== Benzylisoquinoline alkaloids and their precursors in stems of Macleaya cordata plantlets ==

Stems were collected from tissue-culture plantlets of Macleaya cordata, a poppy-family plant valued for the antimicrobial alkaloids sanguinarine and chelerythrine. The plantlets were cultured for six days on MS medium with unlabelled tyrosine added, as the control for an isotope-tracing experiment. A targeted LC-MS assay, checked against authentic standards, followed the pathway from tyrosine through dopamine, reticuline and scoulerine to the protopines and benzophenanthridines.

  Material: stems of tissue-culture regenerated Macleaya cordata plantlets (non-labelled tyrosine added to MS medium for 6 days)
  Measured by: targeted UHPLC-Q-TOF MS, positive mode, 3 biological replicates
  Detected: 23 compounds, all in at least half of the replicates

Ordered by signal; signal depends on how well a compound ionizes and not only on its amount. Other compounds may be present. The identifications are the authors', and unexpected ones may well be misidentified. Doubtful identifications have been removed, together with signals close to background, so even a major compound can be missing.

1. Protopine
2. Allocryptopine
3. Chelerythrine
4. Sanguinarine
5. Dihydrosanguinarine
6. cis-N-Methylcanadine
7. Tyramine
8. Dopamine
9. Tetrahydrocolumbamine
10. N-Methylscoulerine
11. Reticuline
12. N-Methylstylopine
13. Tyrosine
14. Dihydrochelerythrine
15. N-Methylcoclaurine
16. Scoulerine
17. Cheilanthifoline
18. 3'-Hydroxy-N-methylcoclaurine
19. Coclaurine
20. N-Methylcheilanthifoline
21. Norcoclaurine
22. Stylopine
23. Canadine

Protopine and allocryptopine lead the stem profile, with chelerythrine and sanguinarine close behind.